**Tyr-Ile**

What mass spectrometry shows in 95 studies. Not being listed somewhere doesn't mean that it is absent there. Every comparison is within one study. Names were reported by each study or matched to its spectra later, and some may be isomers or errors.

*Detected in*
• feces (Mus musculus)	18 studies
• feces (Homo sapiens)	13 studies
• cecal contents (Mus musculus)	3 studies
• liver (Mus musculus)	3 studies
• colon contents (Mus musculus)	3 studies
• saliva (Homo sapiens)	2 studies
• intestinal contents (Larimichthys crocea)	2 studies
• feces (Rattus norvegicus)	2 studies
• intestinal contents (Acrossocheilus fasciatus)	1 study
• cultured cells (Alexandrium pacificum)	1 study
• feces (Andrias davidianus)	1 study
• whole plant (Arabidopsis thaliana)	1 study
• fruiting body (Auricularia heimuer)	1 study
• cultured cells (Bacillus siamensis)	1 study
• rumen fluid (Bos taurus)	1 study
• jejunal contents (Bos taurus)	1 study
• feces (Bos taurus)	1 study
• antler tip mesenchyme (Cervus nippon)	1 study
• seed (Chenopodium album)	1 study
• seed (Chenopodium formosanum)	1 study
• seed (Chenopodium quinoa)	1 study
• pistil (Clematis)	1 study
• hindgut (Cyprinus carpio)	1 study
• hindgut (Cyprinus carpio with Aeromonas hydrophila)	1 study
• bulbil (Dioscorea polystachya)	1 study
• biofilm (Enterococcus faecalis)	1 study
• cecal contents (Gallus gallus)	1 study
• cecum (Gallus gallus)	1 study
• cultured cells (Hannaella zeae)	1 study
• A549 cells (Homo sapiens)	1 study
• A549 cells (Homo sapiens with Alphainfluenzavirus influenzae)	1 study
• cultured cells (Klebsiella pneumoniae)	1 study
• cultured cells (Komagataella phaffii)	1 study
• intestinal contents (Micropterus salmoides)	1 study
• tumor-associated macrophages (Mus musculus)	1 study
• feces (Mus musculus with Saccharomyces boulardii)	1 study
• blood serum (Mus musculus)	1 study
• intestinal contents (Mus musculus)	1 study
• colon (Mus musculus)	1 study
• colonic contents (Mus musculus)	1 study
• NIH-3T3 cells (Mus musculus)	1 study
• bone marrow-derived macrophages (Mus musculus)	1 study
• seedling shoot (Oryza sativa)	1 study
• rumen fluid (Ovis aries)	1 study
• longissimus dorsi muscle (Ovis aries)	1 study
• flower (Piper sarmentosum)	1 study
• fruit (Piper sarmentosum)	1 study
• leaf (Plantago lanceolata)	1 study
• cecal contents (Rattus norvegicus)	1 study
• shoot (Secale cereale)	1 study
• fruit (Solanum lycopersicum)	1 study
• biceps femoris muscle (Sus scrofa)	1 study
• feces (Trachemys scripta elegans)	1 study
• mycelium (Verticillium dahliae)	1 study
• fermented mung bean sour liquid (microbial community with Vigna radiata)	1 study

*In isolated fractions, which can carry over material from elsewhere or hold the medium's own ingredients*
• cultured cells, extracellular vesicles (Alicyclobacillus acidoterrestris)	1 study
• root exudate, root exudates (Arabidopsis thaliana)	1 study
• cell suspension culture, soluble fraction (Arabidopsis thaliana)	1 study
• leaf, nanovesicles (Eruca vesicaria subsp. sativa)	1 study
• cultured cells, culture medium (Saccharomyces cerevisiae)	1 study
• cultured cells, extracellular vesicles (Shewanella oneidensis)	1 study
• synthetic bacterial community culture, culture medium (microbial community)	1 study

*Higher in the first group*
• conditioned MRS medium of Lacticaseibacillus rhamnosus M2b cultures; uric acid (6400 µmol/L, 48 h) vs MRS medium alone: quantified only in uric acid (n=6)
• feces of mice; DSS-induced colitis vs healthy: 1.9x (n=9)
• feces of mice; high-fat diet vs control diet: 4x (n=3)
• mung bean sour liquid, a traditionally fermented food; 12 h vs 1 h of fermentation: 1.8x (n=6)
• mung bean sour liquid, a traditionally fermented food; 24 h vs 1 h of fermentation: 12x (n=6)

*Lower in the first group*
• human A549 lung adenocarcinoma cells; influenza A H1N1 (WSN) infection vs mock: 2.1x (n=6)
• bulbils of field-grown Tiegun yam (Dioscorea polystachya); expansion stage (115 days) vs initiation stage (70 days): 1.6x (n=6)
• LB broth culture supernatant for Sphingomonas paucimobilis; Sphingomonas paucimobilis-conditioned vs uninoculated LB medium: 20x (n=3)
• human stool; post-cholecystectomy diarrhea vs healthy: 2.2x (n=17)
• feces of male C57BL/6J mice; cefaclor exposure vs no antibiotic: 1.7x (n=10)
• feces of mice; Hypsizygus marmoreus vs none, both on a high-fat diet: 3.1x (n=5)